Metabolites in the low-molecular-weight fraction of Enterobacter ludwigii culture supernatant (negative-ion LC-MS)

Enterobacter ludwigii, a Gram-negative enterobacterium from the mouse gut, was grown in brain heart infusion broth. The cell-free supernatant was filtered, passed through a 3 kDa cutoff membrane and freeze-dried before untargeted metabolite profiling. The study links this bacterium and its small-molecule products to tolerogenic dendritic cells and regulatory T cells that protect mice from dextran sulfate sodium colitis.

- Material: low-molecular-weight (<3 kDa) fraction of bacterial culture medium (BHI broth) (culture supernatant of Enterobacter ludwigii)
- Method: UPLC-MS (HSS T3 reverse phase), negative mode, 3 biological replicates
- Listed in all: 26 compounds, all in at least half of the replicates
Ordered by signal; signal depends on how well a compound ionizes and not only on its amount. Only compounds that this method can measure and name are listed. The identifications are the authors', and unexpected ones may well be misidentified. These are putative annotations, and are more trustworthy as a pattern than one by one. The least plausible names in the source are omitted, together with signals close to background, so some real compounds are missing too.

- Histidine
- Asn-Val
- Asp-Pro
- Ile-Asn
- Hyp-Lys
- Gln-Leu
- Xanthine
- Citric acid
- N2-Acetylornithine
- Ser-Lys
- Gly-His
- Gly-Met
- Thr-Lys
- Ala-Met
- Asp-Phe
- Ser-Met
- Leu-Ala
- Ser-Val
- Guanosine
- Phosphoethanolamine
- Leu-Phe
- Indolelactic acid
- LPC 16:0
- LPE 18:0
- LPC 18:0
- LPE 18:1

Free histidine and short dipeptides head the list, so the profile still largely reflects what remains of the broth rather than compounds made by the bacterium.